Small molecules in normal colon tissue from women with colorectal cancer (reversed-phase positive-mode LC-MS)

Normal colon tissue was taken at the resection margin, away from the tumour, from colectomy specimens of women aged 55 or older who had surgery for colorectal cancer. It was snap-frozen and profiled by untargeted reversed-phase liquid chromatography–mass spectrometry in positive ion mode. Before surgery the patients had a polyethylene glycol bowel preparation and intravenous antibiotics.

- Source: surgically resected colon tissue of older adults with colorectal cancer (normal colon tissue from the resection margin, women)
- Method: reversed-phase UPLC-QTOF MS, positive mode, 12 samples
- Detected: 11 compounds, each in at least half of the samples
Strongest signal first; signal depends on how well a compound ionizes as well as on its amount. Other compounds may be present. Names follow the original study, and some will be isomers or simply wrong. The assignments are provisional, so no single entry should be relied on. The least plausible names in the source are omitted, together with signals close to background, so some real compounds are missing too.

- LPE 18:1
- LPC 18:1
- CAR 16:0
- LPC 16:1
- LPC 16:0
- LPE 18:2
- Spermine
- Stearoyl ethanolamide
- Spermidine
- Sphinganine 1-phosphate
- N1-Acetylspermine

The list is led by lysophospholipids, LPE 18:1 and LPC 18:1, followed by palmitoylcarnitine (CAR 16:0) and further LPC and LPE species. The polyamines spermine and spermidine and the catabolite N1-acetylspermine are also detected. Signal strength in untargeted mass spectrometry depends on how well each compound ionizes, so ranks between different compound classes are not a direct measure of relative amount.